== Polar metabolites in human SCC13 cutaneous squamous cell carcinoma cells carrying a control shRNA ==

SCC13 is a human cell line derived from a cutaneous squamous cell carcinoma. Here the cells were infected with an empty-vector control lentivirus, selected with puromycin for a week, and extracted with cold 80% methanol. The extracts were run on a targeted HILIC tandem mass spectrometry panel of about 258 polar metabolites. The panel covers central carbon metabolism, amino acids, nucleotides and cofactors.

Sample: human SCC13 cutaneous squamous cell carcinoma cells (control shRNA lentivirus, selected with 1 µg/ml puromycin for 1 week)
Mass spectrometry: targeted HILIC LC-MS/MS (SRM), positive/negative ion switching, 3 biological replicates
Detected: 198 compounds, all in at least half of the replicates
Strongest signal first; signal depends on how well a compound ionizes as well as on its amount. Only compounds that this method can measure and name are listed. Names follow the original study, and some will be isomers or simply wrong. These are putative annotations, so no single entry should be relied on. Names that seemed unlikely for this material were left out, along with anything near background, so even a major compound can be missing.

Lactic acid
Choline; detected in 2 of 3
Nicotinamide
Leucine or Isoleucine
Pyridoxine
Glutamine
Histidine
Phenylalanine
Arginine
Proline
Glutamic acid
Citric acid or Isocitric acid
Threonine
Betaine
myo-Inositol
ADMA
Methionine
CAR 2:0
Tryptophan
Glutathione disulfide
Glycerophosphocholine
Taurine
Malic acid
Lysine
Phosphocholine
Pantothenic acid
Glutathione
Tyrosine
NAD+
Methylhistidine
Hexose phosphate
Carnitine
Alanine
Ornithine
Serine
Cholesterol sulfate
ATP
N6-Acetyllysine
N-Acetyllysine
N-Acetylalanine
2-Oxoglutaric acid
Dihydroxyacetone phosphate
Fructose 1,6-bisphosphate
Glycerol 3-phosphate
Succinic acid
Valine
S-Methylcysteine or Adenine
UDP-glucose
S-Adenosylmethionine
Urea
Cystathionine
Pyroglutamic acid
2-Hydroxyglutaric acid
Fumaric acid
Cholesterol
Citrulline
UTP
Citraconic acid or Itaconic acid
Ribose phosphate
Uric acid
UDP-N-acetylglucosamine
Aspartic acid
ADP
Hydroxyproline
Folic acid
Kynurenic acid
Guanidoacetic acid
Ascorbic acid
Fructose 6-phosphate
Aconitic acid
Spermidine
Phosphocreatine
Octulose monophosphate
AMP
Glucose 6-phosphate
UDP
3-Phosphoglyceric acid
Gluconic acid
UDP-glucuronic acid
Glucosamine
2-Aminoadipic acid
Carbamoylaspartic acid
Xanthine
GABA
Isocitric acid
Uracil
N-Acetylglutamic acid
Inosine
Methionine sulfoxide
Indole-3-carboxylic acid
Argininosuccinic acid
S-Adenosylhomocysteine
Glyceric acid
Orotic acid
Sedoheptulose 1,7-bisphosphate
Phosphoenolpyruvic acid
Erythrose 4-phosphate
4-Hydroxybenzoic acid
Kynurenine
Asparagine
6-Phosphogluconic acid
Riboflavin
Acetoacetic acid
Creatinine
Glucose 1-phosphate
Xanthosine
CMP
dAMP
GTP
UMP
5'-Methylthioadenosine
NADP+
cAMP
Hydroxyphenylpyruvic acid
IMP
Dihydroorotic acid
Deoxyribose phosphate
N-Acetylglucosamine
7-Methylguanosine
Pyruvic acid
GMP
Hydroxyisocaproic acid
NMN
Adenylosuccinic acid
Deoxyuridine
Thiamine
Pyrophosphate
3-Hydroxybutyric acid
NADH
Phosphoserine
Nicotinic acid
dTTP
CTP
Glycolic acid
Xanthurenic acid
Quinolinic acid
Guanine
Hypoxanthine
2,3-Bisphosphoglyceric acid
CDP
AICAR
1-Methyladenosine
4-Pyridoxic acid
Phenyllactic acid
Deoxyadenosine
FAD
2-Oxo-4-methylthiobutanoic acid
dCTP
Adenosine
N-Acetylputrescine
Thymidine
CDP-choline
Glucosamine 6-phosphate
dATP
dUMP
Putrescine
GDP
4'-Phosphopantothenic acid
Deoxyinosine
Cytidine
dTMP
N-Acetylspermine
Coenzyme A
N-Acetylaspartylglutamic acid
dTDP
Thymine
Phenylpyruvic acid
Anthranilic acid
PRPP
N-Acetylaspartic acid
dCMP
Cytosine; detected in 2 of 3
N-Acetylspermidine
Thiamine pyrophosphate
dCDP
Acadesine
Farnesyl pyrophosphate
Nicotinamide riboside
Dihydrofolic acid
Glycine
5-Methyltetrahydrofolic acid
NADPH
Dephospho-CoA
Orotidine 5'-phosphate
CDP-ethanolamine
Dehydroascorbic acid
Uridine
Thiamine monophosphate
dGMP
FMN
1-Methylnicotinamide
dUTP
Biotin; detected in 2 of 3
Lipoic acid; detected in 2 of 3
Glucosamine 1-phosphate; detected in 2 of 3
Acetyl-CoA; detected in 2 of 3
HMG-CoA; detected in 2 of 3
Cystine; detected in 2 of 3

Lactic acid heads the list, which fits the glycolytic metabolism of cultured carcinoma cells, followed by choline, nicotinamide and free amino acids such as leucine/isoleucine, glutamine and histidine. Several of the top compounds, including choline, nicotinamide and pyridoxine, are also culture medium ingredients, so part of their signal may come from residual medium. Signals from a targeted panel depend on how well each compound ionizes, so ranks between different compounds are approximate.